**N-Acetylserotonin**

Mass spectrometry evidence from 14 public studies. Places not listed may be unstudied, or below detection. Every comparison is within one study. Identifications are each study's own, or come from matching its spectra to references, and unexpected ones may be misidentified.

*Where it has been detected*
feces (Mus musculus) [2 studies]
brain (Apis mellifera) [1 study]
carcass (Drosophila melanogaster) [1 study]
whole body (Drosophila melanogaster) [1 study]
head (Drosophila melanogaster) [1 study]
cultured cells (Gephyrocapsa oceanica) [1 study]
hemolymph (Glossina morsitans morsitans) [1 study]
colon (Homo sapiens) [1 study]
urine (Homo sapiens) [1 study]
feces (Homo sapiens) [1 study]
colon (Macaca fascicularis) [1 study]
brain (Mus musculus) [1 study]
colon contents (Mus musculus) [1 study]

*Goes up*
severe Chagas cardiomyopathy vs healthy donors [human blood plasma]: 3.1-fold (n=10)